Brain lipids in Hpdl knockout versus wild-type mice at postnatal day 1

HPDL is a mitochondrial enzyme that converts 4-hydroxyphenylpyruvate to 4-hydroxymandelate, a precursor of the benzoquinone ring of coenzyme Q. Its loss in humans causes an inherited mitochondrial encephalopathy. Perfused brain hemispheres from newborn Hpdl-/- and wild-type C57BL/6J mice were compared by untargeted reverse-phase LC-MS lipidomics.

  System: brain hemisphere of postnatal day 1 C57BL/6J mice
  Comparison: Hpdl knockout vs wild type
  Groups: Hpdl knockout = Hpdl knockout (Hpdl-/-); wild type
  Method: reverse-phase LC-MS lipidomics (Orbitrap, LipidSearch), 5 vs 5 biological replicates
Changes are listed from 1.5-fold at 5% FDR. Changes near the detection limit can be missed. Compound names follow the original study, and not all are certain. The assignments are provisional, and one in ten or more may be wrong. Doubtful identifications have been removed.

Of 193 compounds tested, none was higher and 4 lower in “Hpdl knockout” than in “wild type”.

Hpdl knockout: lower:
Coenzyme Q9: 7.9×, 5/5 agree; LPC 22:6: 1.7×, 5/5 agree; LPC 18:2: 1.6×, 5/5 agree; PE 22:6_22:6: 1.5×, 5/5 agree.

Coenzyme Q9, the main ubiquinone in mouse, shows by far the largest drop in knockout brains, in keeping with HPDL supplying a precursor for CoQ synthesis. Other lipids that fall, such as LPC 22:6, LPC 18:2 and PE 22:6_22:6, carry polyunsaturated chains and change only modestly.